# Small molecules in untreated mouse MPC-5 podocyte cells (reverse-phase positive-mode LC-MS)

MPC-5 is a conditionally immortalized mouse podocyte line. Podocytes are the specialized epithelial cells that line the glomerular filtration barrier in the kidney. These untreated cells served as the baseline in a study of how angiotensin II and serine supply affect podocyte metabolism. Metabolites in the cell extracts were separated by reverse-phase chromatography and detected in positive ion mode.

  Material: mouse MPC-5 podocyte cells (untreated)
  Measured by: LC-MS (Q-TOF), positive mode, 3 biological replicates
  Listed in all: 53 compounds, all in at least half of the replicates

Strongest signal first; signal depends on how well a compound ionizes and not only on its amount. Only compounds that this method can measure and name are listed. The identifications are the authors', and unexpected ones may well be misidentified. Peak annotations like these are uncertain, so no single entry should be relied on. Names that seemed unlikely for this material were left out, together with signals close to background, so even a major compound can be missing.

  Creatine
  Phenylalanine
  Glutathione
  Glycerophosphocholine
  CAR 2:0
  Guanosine
  Betaine
  Threonine
  PC 18:0_20:5
  Ophthalmic acid
  Guanidoacetic acid
  Thymine
  LPC 20:4
  Phe-Ala
  Ala-Leu
  Thiamine
  Asparagine
  MG 18:1
  Spermine
  Thr-Val
  CAR 4:0
  Pyridoxal
  Dimethylglycine
  ADMA
  Ser-Val
  Ribose 5-phosphate
  Pro-Pro
  Tyr-Glu
  1-Methyladenosine
  MG 14:0
  Ile-Asp
  Ornithine
  N-Acetylarginine
  Phe-Ser
  gamma-Glu-Glu
  Phe-Arg
  MG 16:1
  SPB 16:1;O2
  His-Leu
  LPC 22:4
  Argininosuccinic acid
  CAR 14:0
  2-Methylthioadenosine
  Oleoyl ethanolamide
  gamma-Glu-Asn
  gamma-Glu-Ala
  Lys-Lys
  Ser-Arg
  CAR 12:0
  CAR 8:0
  CAR 10:0
  Ser-His
  Pro-Arg

Creatine, phenylalanine and glutathione have the strongest signals. Glycerophosphocholine, acetylcarnitine, guanosine and betaine follow, which fits the osmolytes, energy buffers and antioxidants expected in cultured epithelial cells. Many of the dipeptide annotations rest on accurate mass and fragments from an untargeted survey and should be treated as tentative.